**Negative-ion metabolite profile of plasma from pregnant rats with mifepristone-induced implantation dysfunction**

Pregnant Sprague-Dawley rats were given mifepristone on gestational day 4 to impair embryo implantation. They received sterile water by gavage on gestational days 1 to 6 as the untreated model group. Mifepristone blocks progesterone receptors, and progesterone is needed to make the endometrium receptive to the embryo. Plasma was collected on day 6 and profiled by untargeted hydrophilic-interaction liquid chromatography-mass spectrometry in negative ion mode.

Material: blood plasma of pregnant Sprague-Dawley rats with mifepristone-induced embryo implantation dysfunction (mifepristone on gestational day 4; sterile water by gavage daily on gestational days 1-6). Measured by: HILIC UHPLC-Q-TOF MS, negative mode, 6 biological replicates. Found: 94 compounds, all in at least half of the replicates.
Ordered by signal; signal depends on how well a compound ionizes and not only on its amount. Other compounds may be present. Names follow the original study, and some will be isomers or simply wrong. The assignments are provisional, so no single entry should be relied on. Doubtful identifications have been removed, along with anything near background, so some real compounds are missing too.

• Palmitic acid
• Linoleic acid
• Indoxyl sulfate
• Lactic acid
• Taurine
• Ketoleucine
• Benzoic acid
• Arachidonic acid
• Leucine
• Indole-3-propionic acid
• Pyruvic acid
• Palmitoleic acid
• Allantoin
• Hippuric acid
• Phenylalanine
• Cholesterol sulfate
• gamma-Linolenic acid
• Glutamine
• Tryptophan
• Myristic acid
• Uracil
• PI 38:4
• LPE 18:0
• Histidine
• 3-Methyl-2-oxobutanoic acid
• 3-Hydroxybutyric acid
• Valine
• Proline
• Taurocholic acid
• Taurochenodeoxycholic acid
• Pantothenic acid
• FA 20:1
• Pentadecanoic acid
• 2-Hydroxybutyric acid
• Deoxycholic acid
• 9-HODE
• Cholic acid
• Corticosterone
• Glutamic acid
• 3-(3-Hydroxyphenyl)propanoic acid
• Hydroxyisocaproic acid
• Uric acid
• myo-Inositol
• Uridine
• Phenyllactic acid
• 9,10-DiHOME
• Pseudouridine
• Threonine
• Methionine
• Malic acid
• Threonic acid
• Anserine
• Glycocholic acid
• S1P d18:1
• Acetoacetic acid
• Cytidine
• Citrulline
• 4-Hydroxybenzoic acid
• PI 36:4
• Glucuronic acid
• PE 18:0_18:2
• Isovalerylglycine
• Glyceric acid
• Arachidic acid
• FA 24:1
• Hydroxyphenyllactic acid
• LPC O-16:0
• LPA 16:0
• PI 34:2
• LPE 18:1
• Fructose
• Asparagine
• Aspartic acid
• PI 38:5
• PE 40:4
• N-Acetylglucosamine
• cis-Aconitic acid
• 3-Hydroxyisovaleric acid
• N-Acetylalanine
• Kynurenic acid
• Orotic acid
• Glycerophosphoethanolamine
• PE P-16:0/22:6
• Daidzein 4'-sulfate
• Genistein
• alpha-Tocopherol
• PE P-18:1/22:6
• Glycerol 3-phosphate
• PI 38:6
• Urocanic acid
• SM 42:3;O2
• Glucose 6-phosphate
• 2-Aminoadipic acid
• Pro-Gly

Free fatty acids (palmitic, linoleic and arachidonic acid) and small organic acids such as lactate, taurine and ketoleucine have the strongest signals. Gut microbial products are prominent, including indoxyl sulfate, indole-3-propionic acid and hippuric acid. Soy isoflavones such as genistein and a daidzein conjugate most likely come from the chow.